Untargeted metabolite profile of blood from older adults (Homo sapiens) (rows 1–274 of 822)

Fasting morning blood was collected from community-dwelling adults aged 65 and over. They were classed as healthy agers (75 or older and able to climb a flight of stairs or walk 15 minutes without resting) or rapid agers (65 to 75 and unable to do so). The study describes the material as serum, while its sample-handling notes describe EDTA plasma. Metabolites were measured by untargeted liquid chromatography–tandem mass spectrometry with several complementary positive- and negative-mode methods, and both groups are combined here.

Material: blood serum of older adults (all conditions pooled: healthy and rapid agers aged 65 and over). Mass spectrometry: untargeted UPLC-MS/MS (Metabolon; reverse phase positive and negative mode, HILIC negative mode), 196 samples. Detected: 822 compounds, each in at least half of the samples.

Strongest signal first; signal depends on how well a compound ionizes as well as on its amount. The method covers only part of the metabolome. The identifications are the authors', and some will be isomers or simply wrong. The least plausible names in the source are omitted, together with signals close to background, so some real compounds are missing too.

Rank,Molecule,Detected in
1,Glutamine,196/196
2,Proline,196/196
3,Oleic acid or Vaccenic acid,196/196
4,Palmitic acid,196/196
5,Lactic acid,196/196
6,PC 16:0_18:2,196/196
7,Carnitine,196/196
8,Glucose,196/196
9,PC 18:0_18:2 (tentative),196/196
10,PC 16:0_18:1,196/196
11,Leucine,196/196
12,Phenylalanine,196/196
13,Isoleucine,196/196
14,PC 16:0_20:4,196/196
15,Creatinine,196/196
16,Betaine,196/196
17,Linoleic acid,196/196
18,Arginine,196/196
19,Alanine,196/196
20,LPC 16:0,196/196
21,PC 18:0_20:4,196/196
22,Stearic acid,196/196
23,PC 16:0_20:3 (tentative),196/196
24,SM 34:1;O2,196/196
25,SM 18:1;O2/24:1 or SM 18:2;O2/24:0 (tentative),196/196
26,Tryptophan,196/196
27,Urea,196/196
28,Creatine,196/196
29,Ornithine,196/196
30,Threonine,196/196
31,PC 16:0_22:6,196/196
32,Cholesterol,196/196
33,LPC 18:2,196/196
34,Stachydrine,196/196
35,CAR 2:0,196/196
36,PC 18:0_18:1,196/196
37,LPC 18:0,196/196
38,alpha-Tocopherol,196/196
39,Methionine,196/196
40,SM 18:1;O2/22:0 (tentative),196/196
41,Glutamic acid,196/196
42,Glycerophosphocholine,196/196
43,Citrulline,196/196
44,Tyrosine,196/196
45,SM 42:3;O2 (tentative),196/196
46,Choline,196/196
47,LPC 18:1,196/196
48,Asparagine,196/196
49,SM 18:1;O2/22:1 or SM 18:2;O2/22:0 or SM 16:1;O2/24:1 (tentative),196/196
50,Cystine,196/196
51,p-Cresol sulfate,196/196
52,Threonic acid,196/196
53,SM 18:1;O2/24:0,196/196
54,SM 38:1;O2 (tentative),196/196
55,Uric acid,196/196
56,Palmitoleic acid,196/196
57,SM 18:2;O2/16:0 or SM 18:1;O2/16:1 (tentative),196/196
58,PC 18:2_18:2,196/196
59,Pyroglutamine (tentative),196/196
60,PC 18:0_22:6,196/196
61,Taurine,196/196
62,Serine,196/196
63,SM 18:1;O2/23:0 (tentative),196/196
64,Myristic acid,196/196
65,LPC 20:4 (tentative),196/196
66,Glycine,195/196
67,SM 18:1;O2/18:0,196/196
68,SM 41:2;O2 (tentative),196/196
69,SM 18:1;O2/14:0 or SM 16:1;O2/16:0 (tentative),196/196
70,DG 18:1_18:2,196/196
71,Hydroxyproline,196/196
72,Trigonelline,195/196
73,Arachidonic acid,196/196
74,gamma-Tocopherol or beta-Tocopherol,196/196
75,PC 18:2_20:4 (tentative),194/196
76,PC 16:0_16:1 (tentative),196/196
77,5-Aminovaleric acid betaine,196/196
78,Citric acid,196/196
79,2-Hydroxybutyric acid or 2-Hydroxyisobutyric acid,196/196
80,2-Aminobutyric acid,196/196
81,N6-Methyllysine,196/196
82,Erythronic acid (tentative),196/196
83,SM 33:1;O2 (tentative),196/196
84,SM 39:1;O2 (tentative),196/196
85,gamma-Glu-Gln,196/196
86,PC 16:0_16:0,196/196
87,2-Hydroxy-3-methylbutyric acid,196/196
88,PC P-16:0/18:2 (tentative),196/196
89,"N,N,N-Trimethyl-alanylproline betaine",196/196
90,PE P-18:0/20:4 (tentative),196/196
91,Bilirubin,196/196
92,Pipecolic acid,196/196
93,SM 18:1;O2/18:1 or SM 18:2;O2/18:0,196/196
94,SM 18:0;O2/16:0 (tentative),196/196
95,PE 18:0_20:4,196/196
96,Aspartic acid,196/196
97,FA 18:3,196/196
98,DG 18:1_18:1 (tentative),196/196
99,Deoxycarnitine,196/196
100,Caffeine,188/196
101,PI 18:0_20:4,196/196
102,Sulfate (tentative),196/196
103,Succinic acid,196/196
104,1-Methylhistidine,190/196
105,PE 18:0_18:2 (tentative),196/196
106,Trimethylamine N-oxide,196/196
107,Indoxyl sulfate,196/196
108,"1,5-Anhydroglucitol",196/196
109,N-Methylproline,196/196
110,PC P-16:0/20:4 (tentative),196/196
111,Glyceric acid,196/196
112,Ketoleucine,196/196
113,3-Hydroxybutyric acid,196/196
114,SM 35:1;O2,196/196
115,PC 18:1_22:6 (tentative),196/196
116,Kynurenine,196/196
117,Hypaphorine,196/196
118,"N6,N6,N6-Trimethyllysine",196/196
119,Phenol sulfate,196/196
120,"N6,N6-Dimethyllysine",195/196
121,SM 38:2;O2 (tentative),196/196
122,DG 16:0_18:2 (tentative),196/196
123,Salicylic acid,196/196
124,CAR 3:0,196/196
125,2-Oxoglutaric acid,196/196
126,Lauric acid,196/196
127,Histidine,196/196
128,Hippuric acid,196/196
129,Fructoselysine,196/196
130,PC 16:0_18:0,196/196
131,Dimethylglycine,196/196
132,Pyruvic acid,196/196
133,PC P-16:0/18:1 (tentative),196/196
134,Homoarginine,196/196
135,Linoleoylcholine (tentative),196/196
136,Docosahexaenoic acid,196/196
137,Palmitoylcholine,196/196
138,Valine,196/196
139,Oxalic acid,196/196
140,LPC 16:1 (tentative),196/196
141,Pyroglutamic acid,196/196
142,PE P-16:0/20:4 (tentative),196/196
143,"2,3-Dihydroxybutyric acid",196/196
144,PE P-18:0/18:2 (tentative),196/196
145,DG 18:1_20:4 (tentative),196/196
146,3-Methyl-2-oxovaleric acid,196/196
147,DG 18:2_20:4 (tentative),196/196
148,CAR 4:0,196/196
149,SM 18:2;O2/24:2 (tentative),196/196
150,CAR 18:1,196/196
151,CAR 10:1,196/196
152,CMPF,196/196
153,PC P-16:0/16:0 (tentative),196/196
154,2-Hydroxyglutaric acid,196/196
155,DG 18:2_18:2 (tentative),196/196
156,FA 20:3,196/196
157,Retinol,196/196
158,Phenylacetylglutamine,196/196
159,SM 37:1;O2 (tentative),196/196
160,FA 14:1,196/196
161,Ethylmalonic acid,196/196
162,Piperine,194/196
163,Citraconic acid or Glutaconic acid,196/196
164,S-Methylcysteine sulfoxide,196/196
165,LPE 18:2 (tentative),196/196
166,Pro-Hyp,196/196
167,LacCer 18:1;O2/16:0,196/196
168,FA 20:1,196/196
169,CAR 16:0,196/196
170,Cer 42:3;O2 (tentative),196/196
171,PE 16:0_20:4 (tentative),196/196
172,FA 17:1,196/196
173,Thioproline,196/196
174,"N,N-Dimethylalanine",195/196
175,Carotene diol,195/196
176,SM 40:3;O2 (tentative),196/196
177,PC 14:0_16:0,196/196
178,Fructose,196/196
179,Lysine,196/196
180,3-Hydroxyisobutyric acid,196/196
181,DG 16:0_18:1 (tentative),196/196
182,Catechol sulfate,196/196
183,CAR 8:0,196/196
184,CAR 18:2 (tentative),196/196
185,PC 14:0_20:4 (tentative),196/196
186,myo-Inositol,196/196
187,PE 16:0_22:6 (tentative),196/196
188,Quinic acid,186/196
189,Arachidonoylcholine,196/196
190,PI 18:0_18:2,196/196
191,N1-Methyl-2-pyridone-5-carboxamide,196/196
192,SM 36:0;O2 (tentative),196/196
193,Stearoylcholine (tentative),196/196
194,Uridine,196/196
195,2-Hydroxypalmitic acid,196/196
196,Mannose,196/196
197,Oleoylcholine,196/196
198,PE 16:0_18:2,196/196
199,Guanosine,196/196
200,N-Methylpipecolic acid,196/196
201,LPC 16:0 (tentative),196/196
202,FA 22:5,196/196
203,SM 18:2;O2/23:1 (tentative),196/196
204,N-Acetylalanine,196/196
205,Aconitic acid,196/196
206,Malic acid,196/196
207,LPE 18:0,196/196
208,CAR 10:0,196/196
209,3-Aminoisobutyric acid,189/196
210,MG 18:1,196/196
211,Ribulonic acid or Xylulonic acid or Lyxonic acid (tentative),194/196
212,LPE 20:4 (tentative),196/196
213,2-Piperidone,196/196
214,CAR 14:1 (tentative),196/196
215,Cer 18:1;O2/16:0,196/196
216,Fibrinopeptide A (5-16) (tentative),196/196
217,PE 16:0_18:1,196/196
218,beta-Alanine,196/196
219,Pi-Methylimidazoleacetic acid,193/196
220,SM 39:2;O2 (tentative),196/196
221,PE 18:1_18:2 (tentative),196/196
222,Androstenediol disulfate,196/196
223,Acetylglycine,196/196
224,CAR 12:1,195/196
225,CAR 5:0,196/196
226,PE 18:0_18:1,196/196
227,CAR 12:0,196/196
228,SM 18:2;O2/18:1 (tentative),196/196
229,MG 18:2,196/196
230,PE 18:0_22:6 (tentative),196/196
231,LPE 16:0,196/196
232,LPE 18:1,196/196
233,Ribonic acid,196/196
234,Pseudouridine,196/196
235,FA 22:4,196/196
236,Methionine sulfoxide,196/196
237,LPC P-16:0 (tentative),196/196
238,Glycerophosphoethanolamine,196/196
239,Bilirubin (tentative),196/196
240,Methylmalonic acid,196/196
241,Homostachydrine (tentative),196/196
242,Salicyluric acid,193/196
243,DG 16:0_20:4 (tentative),196/196
244,Ergothioneine,196/196
245,HexCer 18:1;O2/16:0,196/196
246,SM 32:2;O2 (tentative),196/196
247,MG 16:0,195/196
248,Capric acid,196/196
249,SM 18:0;O2/22:0 (tentative),196/196
250,N-Acetylisoputreanine (tentative),196/196
251,3-Hydroxystachydrine (tentative),136/196
252,Imidazolelactic acid,196/196
253,Cer 18:1;O2/18:0 (tentative),196/196
254,SM 43:1;O2 (tentative),196/196
255,Leu-Ala,196/196
256,Maleic acid,196/196
257,3-Methyl-2-oxobutanoic acid,196/196
258,4-Methylcatechol sulfate,196/196
259,Cysteine,196/196
260,Phosphate,196/196
261,N-Acetylarginine,196/196
262,Fibrinopeptide B (1-11),189/196
263,LPC 18:3 (tentative),196/196
264,Fibrinopeptide B (1-13),196/196
265,CAR 18:0,196/196
266,Dehydroepiandrosterone sulfate,196/196
267,Inosine,196/196
268,1-Methyladenosine,196/196
269,Pregnenediol disulfate (tentative),196/196
270,Arachidic acid,196/196
271,Glycochenodeoxycholic acid,196/196
272,N-Acetylserine,196/196
273,Hypoxanthine,196/196
274,4-Hydroxyphenyllactic acid,196/196

Amino acids such as glutamine, proline, leucine and phenylalanine lead the list, together with free fatty acids (oleic, palmitic), lactate, glucose, carnitine and abundant phosphatidylcholines, lysophosphatidylcholines and sphingomyelins, which is what circulating blood should give. Diet-derived and microbial compounds such as stachydrine, p-cresol sulfate and trigonelline also rank fairly high.